== Xylem sap metabolites of Populus × canescens supplied with 8 mM nitrate versus 8 mM ammonium ==

Poplar hybrids (Populus tremula × P. alba, clone INRA 717-1B4) were grown in the greenhouse on either ammonium or nitrate as the sole nitrogen source. They were then given a high (8 mM) supply of their respective nitrogen form for three weeks. Xylem sap was collected from cut stumps by natural root pressure over four hours. Pipecolic acid is a lysine-derived precursor of N-hydroxypipecolic acid, a signal for systemic acquired resistance in plants.

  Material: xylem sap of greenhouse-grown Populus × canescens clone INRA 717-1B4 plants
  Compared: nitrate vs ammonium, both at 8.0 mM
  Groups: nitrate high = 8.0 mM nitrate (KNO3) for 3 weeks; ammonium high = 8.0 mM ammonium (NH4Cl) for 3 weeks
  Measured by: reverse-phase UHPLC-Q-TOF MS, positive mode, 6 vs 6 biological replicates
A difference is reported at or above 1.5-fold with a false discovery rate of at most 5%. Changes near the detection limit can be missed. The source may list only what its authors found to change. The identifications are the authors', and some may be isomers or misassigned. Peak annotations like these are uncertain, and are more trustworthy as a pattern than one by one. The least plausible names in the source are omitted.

Of 7 compounds compared, none was higher and 5 lower in “nitrate high” than in “ammonium high”.

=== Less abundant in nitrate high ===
Name,Fold
Pipecolic acid,6.2-fold
Ile-Ile,4.6-fold
Val-Phe,4.2-fold
Ile-Phe,3.8-fold
Ile-Val,3.4-fold

Pipecolic acid and four dipeptides of branched-chain and aromatic amino acids are lower in sap from nitrate-fed plants at this supply. In sap from plants on lower ammonium supplies these compounds sit at levels similar to those of nitrate-fed plants. The contrast therefore mainly reflects elevated levels under high ammonium, not a general effect of nitrate.